Small molecules in roots of Oldenlandia diffusa

Oldenlandia diffusa is a medicinal herb of the coffee family (Rubiaceae). Plants from a cultivated nursery were harvested at flowering. Roots were cut at the stem–root junction, with each sample pooled from six plants. Freeze-dried material was extracted in aqueous methanol and measured by targeted LC-MS/MS in positive-ion mode.

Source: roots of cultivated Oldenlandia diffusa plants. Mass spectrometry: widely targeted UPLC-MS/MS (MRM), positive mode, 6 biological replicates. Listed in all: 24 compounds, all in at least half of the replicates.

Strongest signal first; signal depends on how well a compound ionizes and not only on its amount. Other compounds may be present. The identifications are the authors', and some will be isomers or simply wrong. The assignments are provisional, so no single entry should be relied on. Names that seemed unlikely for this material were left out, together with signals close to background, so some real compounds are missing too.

| Rank | Molecule |
| --- | --- |
| 1 | Betaine |
| 2 | Scopoletin (tentative) |
| 3 | 1-Hydroxy-2-methylanthraquinone (tentative) |
| 4 | 1,3-Dihydroxy-2-methoxymethyl-9,10-anthraquinone (tentative) |
| 5 | Pipecolic acid |
| 6 | Nicotianamine |
| 7 | 1-Hydroxy-3-methoxyanthraquinone |
| 8 | 4-Hydroxycinnamic acid |
| 9 | Choline |
| 10 | Carnitine |
| 11 | Benzoic acid |
| 12 | Spermine |
| 13 | Methylasperuloside |
| 14 | 2-Aminoadipic acid |
| 15 | Apigenin 7-glucoside (tentative) |
| 16 | Cycloartenol |
| 17 | 10-Dehydrogeniposide |
| 18 | Dehydroscandoside |
| 19 | Caffeylscandoside |
| 20 | N-Acetylputrescine |
| 21 | Agmatine |
| 22 | Tyramine |
| 23 | Asperuloside |
| 24 | Epicatechin |

Betaine and scopoletin rank highest, followed by two anthraquinones. Roots of Rubiaceae plants are a classic site of anthraquinone accumulation.